# Dodecanedioic acid

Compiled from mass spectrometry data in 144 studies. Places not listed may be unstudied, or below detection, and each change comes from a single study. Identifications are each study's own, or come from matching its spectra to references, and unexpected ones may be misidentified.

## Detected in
  blood serum (Homo sapiens) [26 studies]
  blood plasma (Homo sapiens) [25 studies]
  feces (Homo sapiens) [18 studies]
  blood serum (Mus musculus) [17 studies]
  feces (Mus musculus) [13 studies]
  cecal contents (Mus musculus) [4 studies]
  liver (Mus musculus) [4 studies]
  blood plasma (Mus musculus) [3 studies]
  blood serum (Rattus norvegicus) [3 studies]
  feces (Bos taurus) [2 studies]
  head (Drosophila melanogaster) [2 studies]
  blood serum (Ovis aries) [2 studies]
  cecal contents (Rattus norvegicus) [2 studies]
  blood plasma (Sus scrofa) [2 studies]
  leaf (Arabidopsis thaliana) [1 study]
  leaf (Arabidopsis thaliana with Pseudomonas syringae) [1 study]
  blood plasma (Bos taurus) [1 study]
  blood serum (Bos taurus) [1 study]
  blood plasma (Canis lupus familiaris) [1 study]
  rumen fluid (Capra hircus) [1 study]
  blood serum (Capra hircus) [1 study]
  whole body (Drosophila melanogaster) [1 study]
  feces (Felis catus) [1 study]
  intestinal contents (Gallus gallus) [1 study]
  saliva (Homo sapiens) [1 study]
  carotid atherosclerotic plaque (Homo sapiens) [1 study]
  colostrum (Homo sapiens) [1 study]
  colon (Homo sapiens) [1 study]
  bronchial epithelial lining fluid (Homo sapiens) [1 study]
  nasal lavage fluid (Homo sapiens) [1 study]
  sputum (Homo sapiens) [1 study]
  patient-derived xenograft tumor (Homo sapiens with Mus musculus) [1 study]
  urine (Homo sapiens) [1 study]
  feces (Manis javanica with Manis pentadactyla) [1 study]
  blood serum (Moschus berezovskii) [1 study]
  intestinal contents (Mus musculus) [1 study]
  lung (Mus musculus) [1 study]
  visceral white adipose tissue (Mus musculus) [1 study]
  placenta (Mus musculus) [1 study]
  fetal serum (Mus musculus) [1 study]
  striatum (Mus musculus) [1 study]
  grain (Oryza sativa) [1 study]
  feces (Rhinolophus ferrumequinum) [1 study]
  blood serum (Sus scrofa) [1 study]
  feces (Sus scrofa) [1 study]
  cecal content (Sus scrofa) [1 study]
  colon contents (Sus scrofa) [1 study]
  heart (Sus scrofa) [1 study]
  supragingival dental plaque (microbial community with Homo sapiens) [1 study]

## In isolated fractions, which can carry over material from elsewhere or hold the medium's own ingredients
  urine, extracellular vesicles (Homo sapiens) [1 study]

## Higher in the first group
  EDTA blood plasma of adults; transplant recipients at acute GvHD onset vs healthy sibling donors: 1.5x (n=12)
  serum of male C57BL/6 mice; high-dose Artemisia argyi aqueous extract pretreatment vs none, both given intratracheal LPS: 2.2x (n=5)
  blood serum of adult male C57BL/6J mice; high-fat diet vs standard diet, wild type: 25x (n=4)
  blood serum of adult male C57BL/6J mice; high-fat diet vs standard diet, NQO1 transgenic: 23x (n=5)
  blood serum of 87-week-old female C57BL/6J mice; calorie restriction (fasted overnight) vs ad libitum feeding (not fasted): 1.9x (n=8)
  cecal content of 7-week-old female C57BL/6 mice; Charles River (hyperparasitemia-susceptible) vs Jackson (resistant) vendor mice: 2x (n=6)
  cecal content of 7-week-old female C57BL/6 mice; Envigo (hyperparasitemia-susceptible) vs Jackson (resistant) vendor mice: 11x (n=6)
  liver of adult male C57BL/6J mice; high-fat diet vs standard diet, wild type: 2.2x (n=5)
  liver of adult male C57BL/6J mice; high-fat diet vs standard diet, NQO1 transgenic: 4.6x (n=5)
  skeletal muscle of adult male C57BL/6J mice; high-fat diet vs standard diet, wild type: 2.5x (n=5)
  skeletal muscle of adult male C57BL/6J mice; high-fat diet vs standard diet, NQO1 transgenic: 4.1x (n=5)
  visceral white adipose tissue of adult male C57BL/6J mice; high-fat diet vs standard diet, wild type: 7.5x (n=5)
  visceral white adipose tissue of adult male C57BL/6J mice; high-fat diet vs standard diet, NQO1 transgenic: 9.3x (n=5)

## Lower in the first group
  serum of male C57BL/6 mice; intratracheal LPS (8 h) vs saline: 2.3x (n=5)
  serum of adult COVID-19 patients without major comorbidities; critical vs asymptomatic COVID-19: 2x (n=5)
  serum of adult COVID-19 patients without major comorbidities; fatal vs asymptomatic COVID-19: 2.8x (n=16)
  feces of pet cats; alimentary small cell lymphoma vs healthy: 1.8x (n=11)
  colon feces of adult male C57BL/6J mice; subarachnoid hemorrhage vs sham (24 h): 17x (n=7)
  feces of female C57BL/6J mice; antibiotic treatment vs untreated: 19x (n=8)
  bodies (thorax and abdomen) of adult male Drosophila melanogaster (w1118CS); refed with glucose (1 h) vs fasted, after 7 days of high sugar diet: 2x (n=5)